# Metabolites in fasting human serum from adults with normal glucose (positive-ion targeted LC-MS)

Serum was taken after an overnight fast from adults with normal fasting glucose, the healthy reference group in a study of pre-diabetes and type 2 diabetes. Metabolites were measured by targeted multiple-reaction-monitoring LC-MS/MS in positive ion mode. Compounds ionize with very different efficiency, so the ranking reflects detection strength as well as abundance.

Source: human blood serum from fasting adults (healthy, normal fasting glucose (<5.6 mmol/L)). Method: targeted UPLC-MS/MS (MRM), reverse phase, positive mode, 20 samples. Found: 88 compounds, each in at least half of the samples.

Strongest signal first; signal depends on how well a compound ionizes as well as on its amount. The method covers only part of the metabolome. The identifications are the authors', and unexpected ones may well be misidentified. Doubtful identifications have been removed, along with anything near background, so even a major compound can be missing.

1. LPC 18:0
2. LPC 18:1
3. LPC 16:0
4. LPC 18:2
5. Phenylalanine
6. LPC 17:0
7. LPC 20:4
8. Tyrosine
9. CAR 2:0
10. Valine
11. LPE 18:2
12. LPC O-16:0
13. LPC 15:0
14. Proline
15. LPC O-18:1
16. LPC 20:3
17. LPC 20:2
18. Urea
19. Lysine
20. CAR 10:0
21. LPC 20:1
22. LPC 22:5
23. CAR 4:0
24. LPC O-16:1
25. Histidine
26. LPC 14:0
27. LPC O-18:0
28. Pyroglutamic acid
29. Carnitine
30. Theophylline
31. Stachydrine
32. CAR 10:1
33. Caffeine
34. Ornithine
35. Hippuric acid
36. Taurocholic acid
37. Phenylacetylglutamine
38. CAR 8:0
39. N1-Methyl-4-pyridone-3-carboxamide
40. CAR 3:0
41. LPC 22:4
42. CAR 6:0
43. CAR 5:0
44. Methionine
45. Pipecolic acid
46. N1-Methyl-2-pyridone-5-carboxamide
47. Alanine
48. Nicotinamide
49. Methionine sulfoxide
50. Cortisol
51. Glycerophosphocholine
52. Adenine
53. LPC 20:0
54. Phosphocholine
55. 1-Methylhistidine
56. N-Acetylasparagine
57. Uracil
58. CAR 12:1
59. N6,N6,N6-Trimethyllysine
60. Kynurenic acid
61. Creatinine
62. Gluconic acid
63. Dimethylarginine
64. SDMA
65. 1-Methyladenosine
66. CAR 14:2
67. Trigonelline
68. N6-Acetyllysine
69. Riboflavin
70. N-Acetylneuraminic acid
71. N-Acetylarginine
72. Homocysteine
73. LPC 20:5
74. Trimethylamine N-oxide
75. Homoarginine
76. LPC 18:3
77. 5'-Methylthioadenosine
78. N4-Acetylcytidine
79. 2-Aminoadipic acid
80. N-Acetylhistidine
81. Urocanic acid
82. N-Acetylphenylalanine
83. Deoxycholic acid | seen in 17 of 20
84. CAR 16:1
85. Glycine
86. LPE 16:1
87. Lithocholic acid | seen in 16 of 20
88. Methylguanidine

Lysophosphatidylcholines dominate the top of the list, followed by aromatic and branched-chain amino acids and a series of acylcarnitines led by acetylcarnitine. Caffeine, theophylline, stachydrine and trigonelline come from the diet and vary with what each person eats and drinks.